# Polar metabolites of field-grown barley grain from the Caslav testing station

Mature grains of three spring malting barley varieties (Sebastian, Bojos and Kangoo) were collected from two fields at the Caslav testing station. This station is one of twelve sites chosen for their differing temperature and rainfall. After harvest, the grain was stored cold for six months to complete post-harvest ripening. Small polar metabolites were then extracted and profiled by gas chromatography–mass spectrometry after chemical derivatization.

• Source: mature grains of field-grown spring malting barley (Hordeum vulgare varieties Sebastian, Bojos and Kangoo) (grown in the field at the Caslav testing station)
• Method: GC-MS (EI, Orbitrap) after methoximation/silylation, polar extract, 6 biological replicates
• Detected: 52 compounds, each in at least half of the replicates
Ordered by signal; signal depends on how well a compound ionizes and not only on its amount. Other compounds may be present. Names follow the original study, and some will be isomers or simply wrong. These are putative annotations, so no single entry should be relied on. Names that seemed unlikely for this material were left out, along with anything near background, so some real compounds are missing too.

Sucrose; Fructose; Maltose; Mannitol; Malic acid: seen in 5 of 6; Glycine; Alanine: seen in 5 of 6; Arabitol; Aspartic acid; Glycerol: seen in 5 of 6; Glucose; Allantoin; Citric acid: seen in 5 of 6; GABA; Ribose: seen in 5 of 6; Galactitol: seen in 5 of 6; Gluconic acid: seen in 5 of 6; Phosphate; myo-Inositol; Methionine; Succinic acid; Histidine; Gluconolactone; Threonine; Erythritol: seen in 5 of 6; Asparagine; Quinic acid: seen in 5 of 6.
Sorbitol; 2-Oxoglutaric acid: seen in 5 of 6; Glutamic acid; Palmitic acid; FA 18:2; Valine; Epigallocatechin; scyllo-Inositol; Adenosine; Vanillic acid; Phenylalanine; Pyruvic acid; Serine; Tyrosine; Lactic acid; N-Acetylglucosamine; Tryptophan; Fumaric acid; Isoleucine; Putrescine: seen in 5 of 6; Oxalic acid; Aconitic acid; Glycolic acid; Arginine; Ornithine.

Sucrose leads the list by a wide margin, followed by fructose and maltose, which fits a dry, starch-storing cereal grain. Sugar alcohols, organic acids such as malic and citric acid, and free amino acids like glycine, alanine and aspartic acid sit well below these three sugars. The replicates span three varieties and two fields, so they capture both genetic and field-to-field variation at this one site.